CAR 10:1

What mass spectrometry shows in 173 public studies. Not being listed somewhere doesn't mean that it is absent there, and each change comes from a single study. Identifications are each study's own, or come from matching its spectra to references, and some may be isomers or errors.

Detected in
  blood plasma (Homo sapiens) | 31 studies
  blood serum (Homo sapiens) | 28 studies
  blood serum (Mus musculus) | 22 studies
  blood plasma (Mus musculus) | 7 studies
  urine (Homo sapiens) | 6 studies
  liver (Mus musculus) | 6 studies
  blood serum (Rattus norvegicus) | 6 studies
  gastrocnemius muscle (Mus musculus) | 3 studies
  blood serum (Ovis aries) | 3 studies
  blood plasma (Rattus norvegicus) | 3 studies
  liver (Rattus norvegicus) | 3 studies
  blood serum (Sus scrofa) | 3 studies
  skeletal muscle (Homo sapiens) | 2 studies
  feces (Homo sapiens) | 2 studies
  breast milk (Homo sapiens) | 2 studies
  heart left ventricle (Mus musculus) | 2 studies
  skeletal muscle (Mus musculus) | 2 studies
  brain (Mus musculus) | 2 studies
  quadriceps muscle (Mus musculus) | 2 studies
  blood plasma (Bos taurus) | 1 study
  blood serum (Bos taurus) | 1 study
  skeletal muscle (Capra hircus) | 1 study
  blood serum (Capra hircus) | 1 study
  ovary (Capra hircus) | 1 study
  antler tip mesenchyme (Cervus nippon) | 1 study
  hindgut (Cyprinus carpio) | 1 study
  hindgut (Cyprinus carpio with Aeromonas hydrophila) | 1 study
  hepatopancreas (Eriocheir sinensis) | 1 study
  blood (Homo sapiens) | 1 study
  liver (Homo sapiens) | 1 study
  colorectal tumor (Homo sapiens) | 1 study
  heart left ventricle (Homo sapiens) | 1 study
  colostrum (Homo sapiens) | 1 study
  synovial fluid (Homo sapiens) | 1 study
  786-O xenograft tumor (Homo sapiens with Mus musculus) | 1 study
  kidney (Homo sapiens) | 1 study
  vitreous humor (Homo sapiens) | 1 study
  breast (Homo sapiens) | 1 study
  bronchial epithelial lining fluid (Homo sapiens) | 1 study
  sputum (Homo sapiens) | 1 study
  dried blood spot (Homo sapiens) | 1 study
  skin (Homo sapiens) | 1 study
  patient-derived xenograft tumor (Homo sapiens with Mus musculus) | 1 study
  breast tumor (Homo sapiens) | 1 study
  meconium (Homo sapiens) | 1 study
  hepatocytes (Homo sapiens) | 1 study
  blood plasma (Homo sapiens with Trypanosoma brucei) | 1 study
  uterine fluid (Homo sapiens) | 1 study
  blood plasma (Homo sapiens with Plasmodium falciparum) | 1 study
  colorectum (Homo sapiens) | 1 study
  pancreas (Homo sapiens) | 1 study
  anterior insular cortex (Macaca fascicularis) | 1 study
  parietal cortex (Macaca fascicularis) | 1 study
  primary visual cortex (Macaca fascicularis) | 1 study
  colon (Macaca fascicularis) | 1 study
  intestinal contents (Micropterus salmoides) | 1 study
  oral squamous cell carcinoma (Mus musculus) | 1 study
  hepatocellular carcinoma (Mus musculus) | 1 study
  skin (Mus musculus) | 1 study
  subcutaneous adipose tissue (Mus musculus) | 1 study
  lung (Mus musculus) | 1 study
  visceral white adipose tissue (Mus musculus) | 1 study
  placenta (Mus musculus) | 1 study
  fetal serum (Mus musculus) | 1 study
  heart (Mus musculus) | 1 study
  longissimus dorsi muscle (Oryctolagus cuniculus) | 1 study
  abdominal aorta (Oryctolagus cuniculus) | 1 study
  longissimus dorsi muscle (Ovis aries) | 1 study
  myocardium (Rattus norvegicus) | 1 study
  hepatocytes (Rattus norvegicus) | 1 study
  blood plasma (Sus scrofa) | 1 study
  heart (Sus scrofa) | 1 study
  liver (Sus scrofa) | 1 study

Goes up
  day 21 vs day 10 of experimental autoimmune myocarditis, vehicle-treated — blood plasma of male BALB/c mice with experimental autoimmune myocarditis — 2x (n=6)
  diabetic kidney disease vs controls — fasting blood serum from adults — 2.1x (n=8)
  end-stage renal disease vs healthy — blood serum of adults — 4.7x (n=68)
  antibiotic treatment vs untreated — feces of female C57BL/6J mice — quantified only in antibiotics (n=8)
  cecal transfer from exercise-trained vs sedentary donors, both with hindlimb immobilization — gastrocnemius muscle of adult female C57BL/6J mice — 2.1x (n=9)
  high-fat diet vs control diet — intestinal contents of largemouth bass (Micropterus salmoides) — 2.4x (n=6)
  dietary Cetobacterium somerae LY-01 vs none, both on a high-fat diet — intestinal contents of largemouth bass (Micropterus salmoides) — 1.5x (n=6)
  ccRCC tumour vs adjacent normal kidney — surgically resected human kidney tissue from clear cell renal cell carcinoma patients — 2.5x (n=11)
  high-fat high-sucrose diet vs low-fat low-sucrose diet — liver of C57BL/6 mice — 2.2x (n=8)

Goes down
  transplant recipients at acute GvHD onset vs healthy sibling donors — EDTA blood plasma of adults — 10x (n=12)
  S. anginosus gavage vs PBS, in tumour-bearing germ-free mice — blood serum of germ-free mice bearing subcutaneous H22 hepatoma tumours — 2.4x (n=5)
  high-fat diet vs normal chow diet — serum of Sprague-Dawley rats — 1.9x (n=6)
  oxymatrine 160 mg/kg (8 weeks) vs untreated, both on high-fat diet — serum of Sprague-Dawley rats — 1.6x (n=6)
  Charles River (hyperparasitemia-susceptible) vs Jackson (resistant) vendor mice — blood serum of 7-week-old female C57BL/6 mice — 2x (n=6)
  high-dose etomidate vs control — brain tissue (cerebellum and olfactory bulbs removed) of mice — 4.5x (n=5)
  tumour vs adjacent normal tissue, patients over 65 — breast tissue from women with hormone receptor-positive invasive breast cancer — 3x (n=9)
  high-fat high-sucrose diet vs chow, both with NaCl water, 8 months old — liver left lateral lobe of male C57BL/6J mice — 4.3x (n=8)
  2 months old vs newborn — ovaries of female Jining Gray goats — 1.6x (n=5)
  IACS-010759 vs untreated, IACS-responsive PDX — xenografts in Swiss nude mice of an IACS-010759-responsive patient-derived ER+ breast cancer bone metastasis model — 1.8x (n=5)
  high-fat diet vs standard diet, wild type — skeletal muscle of adult male C57BL/6J mice — 3.6x (n=5)